# Dimethylmalonic acid

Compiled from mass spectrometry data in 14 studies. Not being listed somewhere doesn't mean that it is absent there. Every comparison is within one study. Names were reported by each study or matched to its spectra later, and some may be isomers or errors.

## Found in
* urine (Homo sapiens) [3 studies]
* feces (Homo sapiens) [2 studies]
* cecal contents (Mus musculus) [2 studies]
* brain (Mus musculus) [2 studies]
* feces (Felis catus) [1 study]
* patient-derived xenograft tumor (Homo sapiens with Mus musculus) [1 study]
* blood serum (Mus musculus) [1 study]
* quadriceps muscle (Mus musculus) [1 study]
* feces (Mus musculus) [1 study]
* cecal content (Rattus norvegicus) [1 study]

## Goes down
* antibiotic treatment vs untreated [feces of female C57BL/6J mice]: quantified only in control (n=8)
* IACS-010759 vs untreated, IACS-responsive PDX [xenografts in Swiss nude mice of an IACS-010759-responsive patient-derived ER+ breast cancer bone metastasis model]: 3.6x (n=5)